Metabolites in shoot apical meristems of wild-type papaya (Carica papaya) line ZB, negative ion mode

Shoot apical meristems were collected from untransformed papaya plants of the ZB line and profiled by widely targeted LC-MS/MS using multiple reaction monitoring. These plants are the background used for overexpressing CpSVP-Yp, a Y-specific SVP-family MADS-box gene. The study proposes that this gene lengthens male flower stalks (peduncles) by raising auxin and, through it, gibberellin.

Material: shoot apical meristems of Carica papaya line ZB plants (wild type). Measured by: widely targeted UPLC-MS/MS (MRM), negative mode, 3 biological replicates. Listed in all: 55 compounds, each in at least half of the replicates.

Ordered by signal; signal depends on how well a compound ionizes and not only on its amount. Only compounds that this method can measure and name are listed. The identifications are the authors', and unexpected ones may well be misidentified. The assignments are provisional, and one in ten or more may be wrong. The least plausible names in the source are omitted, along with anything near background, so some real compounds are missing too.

1. alpha-Linolenic acid
2. Rutin
3. 2-Oxoglutaric acid
4. Succinic acid
5. Galactinol
6. Quinic acid
7. Inositol
8. Glucose — detected in 2 of 3
9. Aspartic acid
10. Malic acid
11. Sucrose
12. 1-O-Sinapoyl-beta-D-glucose
13. 1-O-p-Coumaroyl-beta-D-glucose
14. Glucose 6-phosphate
15. UDP-glucose
16. Fructose 6-phosphate
17. Tryptophan
18. Glutathione disulfide
19. Azelaic acid
20. 9-HODE
21. 13-HODE
22. Linoleic acid
23. cis-Aconitic acid
24. Gluconic acid
25. Arachidic acid
26. 5-p-Coumaroylquinic acid
27. 3-O-p-Coumaroylquinic acid
28. gamma-Glu-Cys
29. 4-Hydroxybenzaldehyde
30. 1-O-Feruloyl-beta-D-glucose
31. Glutathione
32. 4-Hydroxybenzoic acid
33. Palmitic acid
34. Shikimic acid
35. 1-Caffeoyl-beta-D-glucose
36. NADP+
37. 2-Isopropylmalic acid
38. ADP
39. Trehalose 6-phosphate
40. Xylose
41. UMP
42. Glyceric acid
43. 9,10,13-TriHOME
44. FMN
45. FA 16:1
46. UDP
47. Galacturonic acid
48. Jasmonic acid
49. Ribose
50. Abscisic acid
51. ATP
52. UDP-glucuronic acid
53. 12,13-DiHOME
54. Palmitoleic acid
55. Phosphoethanolamine

Alpha-linolenic acid and the flavonol glycoside rutin give the strongest signals. Central carbon metabolites follow, including TCA-cycle acids (2-oxoglutarate, succinate, malate), sugars and sugar phosphates, alongside phenylpropanoid glucose esters and oxidised linoleic acid derivatives (9- and 13-HODE). In targeted MRM data, ranks reflect signal intensity, which also depends on how well each compound ionises.